== Soyasaponin A1 ==

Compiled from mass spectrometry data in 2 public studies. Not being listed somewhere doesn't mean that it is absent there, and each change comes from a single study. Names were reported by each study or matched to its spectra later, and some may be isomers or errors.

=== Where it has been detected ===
* root (Glycine max)  1 study
* seed (Glycine max)  1 study
* intestinal contents (Mus musculus)  1 study

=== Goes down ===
* high-protein low-oil substitution line vs Suinong14 [roots of Glycine max plants at 85 days]: 2.1× (n=6)
* low-protein high-oil substitution line vs Suinong14 [seeds of Glycine max at early maturity (70 days)]: 4.2× (n=6)